**Cer 18:1;O2/26:0;O**

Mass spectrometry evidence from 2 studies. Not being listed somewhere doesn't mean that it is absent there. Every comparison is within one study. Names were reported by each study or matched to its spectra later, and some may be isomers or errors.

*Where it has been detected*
- AGS cells (Homo sapiens) — 1 study
- AGS cells (Homo sapiens with Human gammaherpesvirus 4) — 1 study
- skin (Mus musculus) — 1 study